## Metabolites identified in cell pellets of cultured Microcystis phycospheres (HILIC, negative ion mode)

Twelve Microcystis strains, each isolated from a blooming French pond together with the bacteria that live alongside it (its phycosphere), were grown in BG11 medium. Cell pellets were collected by centrifugation, freeze-dried and extracted with a two-phase solvent system. The polar fraction was analysed by hydrophilic interaction chromatography with mass spectrometry in negative ion mode. Because the cultures are not axenic, the extracts contain metabolites from both the cyanobacterium and its associated bacteria.

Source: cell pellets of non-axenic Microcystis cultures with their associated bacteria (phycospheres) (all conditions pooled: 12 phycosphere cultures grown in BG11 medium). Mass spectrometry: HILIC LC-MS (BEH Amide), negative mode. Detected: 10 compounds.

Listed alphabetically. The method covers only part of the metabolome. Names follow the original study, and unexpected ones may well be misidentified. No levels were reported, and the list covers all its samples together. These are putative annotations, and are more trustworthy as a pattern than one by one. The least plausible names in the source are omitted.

  Aspartic acid
  CMP
  Fructose 6-phosphate
  Gly-Leu
  GMP
  N-Acetylglutamine
  N2-Acetyllysine
  Phenylalanine
  Ribose 5-phosphate
  Serine

These compounds are central metabolites: amino acids (aspartate, serine, phenylalanine), nucleotide monophosphates (CMP, GMP), sugar phosphates of glycolysis and the pentose phosphate pathway (fructose 6-phosphate, ribose 5-phosphate), a dipeptide and acetylated amino acids. These are polar, often charged molecules that suit hydrophilic interaction chromatography and negative ionisation. No amounts were reported, so the compounds are listed without ranking.